== Annotated metabolites in whole plants of the greater duckweed Spirodela polyrhiza by positive-mode reversed-phase LC-MS ==

Whole fronds of the greater duckweed Spirodela polyrhiza, a small floating aquatic plant, were sampled from diploid lines of four genetically distinct strains and from autotetraploid lines made from each by colchicine-induced genome doubling. Plants grew for a week in Hoagland's E-medium under controlled light and temperature. Their aqueous methanol extracts were profiled by reversed-phase liquid chromatography–mass spectrometry in positive ionization mode. Only a small minority of detected features could be given a putative name, by spectral matching and in silico fragmentation.

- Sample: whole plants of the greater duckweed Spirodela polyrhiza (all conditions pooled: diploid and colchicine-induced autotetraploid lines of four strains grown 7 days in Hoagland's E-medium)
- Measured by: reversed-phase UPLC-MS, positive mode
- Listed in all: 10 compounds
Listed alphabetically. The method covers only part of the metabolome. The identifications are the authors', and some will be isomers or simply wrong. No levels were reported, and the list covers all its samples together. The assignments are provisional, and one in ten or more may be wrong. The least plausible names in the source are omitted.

- Apigenin C,O-dihexoside
- Apigenin O-hexoside
- Caffeoylquinic acid
- Glutathione disulfide
- Kaempferol di-O-hexoside
- Luteolin C-hexoside
- Luteolin di-O-hexoside
- Luteolin O-hexoside
- NAD+
- Quercetin O-hexoside

Most named compounds are flavonoid glycosides, chiefly luteolin and apigenin hexosides, including C-glycosides, along with kaempferol and quercetin O-hexosides. Caffeoylquinic acid, oxidized glutathione and NAD+ are also listed. These names are putative and cannot say which sugar is attached or where, so each may stand for one of several isomers.